## Caffeic acid O-glucoside

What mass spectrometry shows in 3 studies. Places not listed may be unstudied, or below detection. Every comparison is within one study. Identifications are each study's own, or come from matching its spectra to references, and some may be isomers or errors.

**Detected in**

  shoot (Lavandula angustifolia); 1 study
  leaf (Nicotiana tabacum with Bacillus velezensis); 1 study
  flower (Salix songarica); 1 study
  leaf (Salix songarica); 1 study

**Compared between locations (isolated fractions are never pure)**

  flower vs leaf, both from Shihezi — Salix songarica — 4.4-fold lower (n=3)